Metabolites of whole unmilled grains from non-pigmented Asian rice (Oryza sativa) varieties (rows 1–219 of 438)

Mature, unmilled grains of four non-pigmented (brown) rice varieties were ground in liquid nitrogen, freeze-dried and profiled by untargeted liquid chromatography–mass spectrometry. Unmilled grain keeps the bran layers (pericarp, seed coat and aleurone) and the embryo, as well as the starchy endosperm.

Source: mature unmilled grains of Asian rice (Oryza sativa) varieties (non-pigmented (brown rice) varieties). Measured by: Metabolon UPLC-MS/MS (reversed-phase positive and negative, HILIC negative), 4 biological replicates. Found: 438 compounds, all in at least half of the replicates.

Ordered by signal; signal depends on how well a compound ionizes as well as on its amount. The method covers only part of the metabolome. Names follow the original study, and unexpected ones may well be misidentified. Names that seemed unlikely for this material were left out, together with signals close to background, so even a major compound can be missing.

Linoleic acid; Sucrose; Palmitic acid; Choline; Tryptophan; Glycerophosphocholine; Asparagine; Glutamic acid; Betaine; LPC 16:0; Oleic acid or Vaccenic acid; LPC 18:2; Trigonelline; PC 18:1_18:2 (tentative); PC 16:0_18:1; PC 18:1_18:1; 4-Guanidinobutanoic acid; Proline.
Isoleucine; Arginine; 13-HODE or 9-HODE; Aspartic acid; Adenosine; PC 16:0_18:2; PC 18:2_18:2; LPC 18:1; FA 18:3; Nicotinic acid riboside; Citric acid; Stachydrine; Alanine; Myristic acid; Phenylalanine; Adenine; LPE 18:2 (tentative); Allantoin.
MG 18:2; Leucine; Nicotinic acid; Malic acid; Lysine; DG 18:2_18:2 (tentative); GABA; Threonine; PE 16:0_18:2; Glucose; LPE 16:0; PE 18:1_18:2 (tentative); 2'-Deoxymugineic acid; Raffinose; MG 16:0; Thiamine; PE 18:2_18:2 (tentative); Malonic acid.
PE 16:0_18:1; Serine; Sphingadienine; ADMA or SDMA; Phytosphingosine; Gluconic acid; LPC 18:0; N-Acetylglucosamine or N-Acetylgalactosamine; MG 18:1; Pantothenic acid; alpha-Tocopherol; Pipecolic acid; gamma-Tocopherol or beta-Tocopherol; Pyroglutamic acid; Dehydrophytosphingosine (tentative); N6,N6,N6-Trimethyllysine; Phosphate; PE 18:1_18:1.
DG 18:1_18:2; Fructose; Ribonic acid; PC 16:0_16:1 (tentative); Nicotianamine; Arabonic acid or Xylonic acid; Succinic acid; gamma-Tocotrienol; MGDG 18:2_18:2 (tentative); LPG 16:0 (tentative); PC 18:0_18:1; Pyridoxamine; Phosphocholine; alpha-Tocotrienol; N-Monomethylarginine; 9,10-DiHOME; Glycerophosphoethanolamine; Threonic acid.
MG 14:0; Pyridoxine; myo-Inositol; Erythronic acid (tentative); LPE 18:1; beta-Sitosterol; Methionine sulfoxide; Imidazoleacetic acid; Palmitoleic acid; Mannitol or Sorbitol; Cytosine; LPC 18:3 (tentative); 3-Hydroxy-3-methylglutaric acid; Uridine; Indole-3-carboxaldehyde; Glutamine; Cer 18:0;O3/16:0; Glyceric acid.
DGDG 16:0_18:2 (tentative); Agmatine; 2-Hydroxyeicosanoic acid (tentative); MGDG 18:2_18:3 (tentative); PI 16:0_18:2; Salicylic acid; Arachidic acid; N-Methylpipecolic acid; MGDG 16:0_18:2 (tentative); Guanine; Palmitoylethanolamide; PC 16:0_16:0; 12,13-DiHOME; PC 16:0_18:3 (tentative); 4-Pyridoxic acid; DG 16:0_18:2 (tentative); Oleoyl ethanolamide; Galactonic acid.
Glycine; DG 18:2_18:3 (tentative); Linoleoyl ethanolamide; MGMG 18:2 (tentative); PC 18:2_18:3 (tentative); Campesterol; Guanidoacetic acid; Aconitic acid; trans-4-Hydroxyproline; 16-Hydroxyhexadecanoic acid; N-Methylproline; Carnitine; PA 18:1_18:2 (tentative); Pentonic acid (tentative); Serotonin; Mannonic acid (tentative); Methyl glucopyranoside; Sulfate (tentative).
Quinic acid; beta-Alanine; FA 20:1; 2-Hydroxybehenic acid; PI 16:0_18:1 (tentative); Maltose; Pyridoxal; Histidine; Fumaric acid; N-Acetylglutamic acid; N-Acetylproline; Tyrosine; Glycerophosphoinositol (tentative); PG 16:0_18:2; Fructoselysine; MGDG 18:3_18:3 (tentative); LPC 16:0 (tentative); DGDG 18:2_18:2 (tentative).
LPC 16:1 (tentative); 1-Methyladenine; Arabitol or Xylitol; Sphinganine; LPG 18:2 (tentative); Ethylmalonic acid; PA 16:0_18:2 (tentative); PC 14:0_16:0; Methylsuccinic acid; Stigmasterol; PI 18:2_18:2 (tentative); DGMG 18:2 (tentative); Octadecenedioic acid; LPI 18:2 (tentative); PA 18:2_18:2 (tentative); 4-Acetamidobutanoic acid; Gulonic acid (tentative); Glutathione disulfide.
Maleic acid; PC 16:1_18:2 (tentative); gamma-Glu-Trp; 4-Amino-5-hydroxymethyl-2-methylpyrimidine; Indole-3-acetic acid; LPI 16:0; 2-Hydroxypalmitic acid; Glycerophosphoglycerol; Ferulic acid; Glycerol; DG 18:1_18:1 (tentative); 4-Hydroxycinnamic acid; Citraconic acid or Glutaconic acid; 5'-Methylthioadenosine; Digalactosylglycerol (tentative); 2,4-Dihydroxybutanoic acid; Valine; Lactic acid.
PG 16:0_18:1; Erythritol; 4-Methyl-5-thiazoleethanol; 2-Hydroxystearic acid; MG 18:3; Stearoyl ethanolamide; Azelaic acid; PI 18:1_18:2 (tentative); N-Acetylserine; N-Acetylalanine; FA 16:2; 4-Hydroxybenzaldehyde; Behenic acid (tentative); Putrescine; DGMG 16:0 (tentative); PG 16:0_16:0; N-Acetyl-beta-alanine; DGDG 18:3_18:3.
PI 18:0_18:2; 5'-Deoxy-5'-(methylsulfinyl)adenosine; Ornithine.

Free fatty acids (linoleic, palmitic, oleic), sucrose, choline, glycerophosphocholine and lysophosphatidylcholines rank near the top, alongside common amino acids such as tryptophan, asparagine and glutamate. The rice phytosiderophore 2'-deoxymugineic acid and the tocopherols are also detected. Ranks follow detector signal, which depends on how well each compound ionizes as well as on how much of it is present.